Targeted GC-MS metabolites in cow milk whey after 72 h fermentation by Lactococcus lactis

Cow milk was fermented for 72 hours at 30 °C by a kefir isolate of Lactococcus lactis, a homofermentative lactic acid bacterium that turns milk sugar into lactic acid. The curdled milk was centrifuged and the whey sterile-filtered to remove cells. This cell-free whey is the medium offered to a second kefir bacterium, Acetobacter fabarum. Metabolites were measured by targeted GC-MS against standards, with ribitol as internal standard.

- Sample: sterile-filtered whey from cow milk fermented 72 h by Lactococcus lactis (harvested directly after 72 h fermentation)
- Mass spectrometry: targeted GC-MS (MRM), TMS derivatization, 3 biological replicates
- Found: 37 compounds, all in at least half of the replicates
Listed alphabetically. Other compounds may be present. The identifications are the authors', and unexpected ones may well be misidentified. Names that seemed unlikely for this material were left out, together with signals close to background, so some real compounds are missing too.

2-Hydroxyglutaric acid; 2-Oxoglutaric acid; 4-Hydroxyproline; Alanine; Aspartic acid; beta-Alanine; Citric acid; Fructose; GABA; Galactose; Glucaric acid; Gluconic acid; Glutamic acid; Glycerol; Glycerol 3-phosphate; Glycine; Isoleucine.
Lactic acid; Leucine; Lysine; Malic acid; myo-Inositol; Ornithine; Pantothenic acid; Phenylalanine; Proline; Putrescine; Pyroglutamic acid; Pyruvic acid; Serine; Succinic acid; Threonine; Tryptophan; Tyrosine.
Uracil; Urea; Valine.

Lactic acid, the main fermentation product of L. lactis, is detected, as are GABA and pyruvic acid.